# PE P-34:2

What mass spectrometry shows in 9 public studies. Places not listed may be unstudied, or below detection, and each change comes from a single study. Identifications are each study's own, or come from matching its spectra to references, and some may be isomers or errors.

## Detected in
* skeletal muscle (Homo sapiens)  1 study
* heart left ventricle (Homo sapiens)  1 study
* breast milk (Homo sapiens)  1 study
* blood plasma (Homo sapiens)  1 study
* gastrocnemius muscle (Mus musculus)  1 study
* C2C12 cells (Mus musculus)  1 study
* heart (Mus musculus)  1 study
* brown adipose tissue (Mus musculus)  1 study

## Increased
* mouse C2C12 cells; brown adipocyte-like differentiation (96 h) vs undifferentiated, wild type: 2.4x (n=3)
* heart of mice; nicotinamide riboside chow (8 weeks) vs control chow, Taz knockout: 1.9x (n=6)

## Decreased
* mouse C2C12 cells; Scd1 knockout vs wild type, both differentiated for 96 h: 3.7x (n=3)
* mouse C2C12 cells; Scd1 knockout vs wild type, both differentiated with 10 µM oleic acid: 2.9x (n=3)
* thioglycollate-elicited peritoneal macrophages of 12-week-old C57BL/6 mice; FACS sorting vs directly pelleted: 1.7x (n=5)